**Epiafzelechin**

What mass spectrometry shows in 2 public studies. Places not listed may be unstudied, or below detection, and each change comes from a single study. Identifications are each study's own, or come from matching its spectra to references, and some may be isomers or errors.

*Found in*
- leaf (Camellia lanceoleosa) — 1 study
- root (Camellia lanceoleosa) — 1 study
- stem (Camellia lanceoleosa) — 1 study
- flower (Camellia lanceoleosa) — 1 study
- seed coat (Camellia lanceoleosa) — 1 study
- seed kernel (Camellia lanceoleosa) — 1 study
- leaf (Camellia sinensis) — 1 study

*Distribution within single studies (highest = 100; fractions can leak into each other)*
- Camellia lanceoleosa: flower 100, leaf 60, seed coat 46, root 16, down to seed kernel 5

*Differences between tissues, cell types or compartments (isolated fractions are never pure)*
- seed kernel vs seed coat [Camellia lanceoleosa]: 7.5-fold lower (n=3)